# Serum-induced metabolite changes in Staphylococcus aureus strain BPH2986 compared with RPMI 1640 (GC-MS)

The sepsis isolate S. aureus BPH2986 was pre-grown in brain heart infusion broth and then incubated for 2 h at 37 °C in either pooled human serum or RPMI 1640 tissue-culture medium. The serum condition imitates the nutrient and stress environment of blood. Washed cell pellets were extracted in cold methanol–water, and metabolites were quantified by targeted GC-MS/MS of trimethylsilyl derivatives.

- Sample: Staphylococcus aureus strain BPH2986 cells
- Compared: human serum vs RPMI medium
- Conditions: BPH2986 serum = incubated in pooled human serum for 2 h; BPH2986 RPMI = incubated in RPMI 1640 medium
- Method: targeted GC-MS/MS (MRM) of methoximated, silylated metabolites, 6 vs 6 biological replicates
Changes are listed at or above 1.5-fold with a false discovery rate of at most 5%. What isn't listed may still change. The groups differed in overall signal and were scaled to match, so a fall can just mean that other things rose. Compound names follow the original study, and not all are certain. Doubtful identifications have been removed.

Of 132 compounds tested, 26 were higher and 7 lower in “BPH2986 serum” than in “BPH2986 RPMI”.

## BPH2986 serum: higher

| name | fold | consistent replicates |
| --- | --- | --- |
| Linoleic acid | 23× | 6/6 |
| Palmitoleic acid | 14× | 6/6 |
| Taurine | 12× | 6/6 |
| Glutamine | 8.4× | 6/6 |
| 2-Hydroxy-3-methylbutyric acid | 7.6× | 6/6 |
| Oleic acid | 6.5× | 6/6 |
| Putrescine | 6× | 6/6 |
| Thymidine | 5.5× | 5/6 |
| Valine | 4.9× | 6/6 |
| 3-Hydroxy-3-methylglutaric acid | 4.3× | 6/6 |
| Hypotaurine | 4.3× | 6/6 |
| Lysine | 4× | 6/6 |
| myo-Inositol | 3.2× | 6/6 |
| 2-Hydroxyglutaric acid | 2.7× | 6/6 |
| Dimethylglycine | 2.6× | 6/6 |
| Thymine | 2.5× | 6/6 |
| Phosphoenolpyruvic acid | 2.2× | 5/6 |
| Cysteinesulfinic acid | 2.2× | 6/6 |
| Guanosine | 2.2× | 6/6 |
| Glycolic acid | 2× | 6/6 |
| Adenosine | 1.9× | 6/6 |
| Alanine | 1.9× | 6/6 |
| Palmitic acid | 1.6× | 6/6 |
| Methionine | 1.6× | 6/6 |
| 4-Hydroxyproline | 1.6× | 6/6 |
| Nicotinic acid | 1.5× | 6/6 |

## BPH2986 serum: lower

| molecule | fold | consistent replicates |
| --- | --- | --- |
| Arabinose | 3.1× | 6/6 |
| Mannitol | 2.6× | 6/6 |
| Ribose | 2.2× | 6/6 |
| Proline | 1.9× | 6/6 |
| 3-Hydroxyisovaleric acid | 1.7× | 6/6 |
| Phenylpyruvic acid | 1.7× | 6/6 |
| Ribulose 5-phosphate | 1.5× | 6/6 |

Linoleic acid (about 23-fold) and palmitoleic acid (about 14-fold) show the largest increases in serum. Taurine, hypotaurine and dimethylglycine also rise, all compounds linked to osmoprotection. Arabinose, mannitol, ribose and proline decrease. Because serum supplies fatty acids and taurine, part of the increase may reflect uptake from the medium.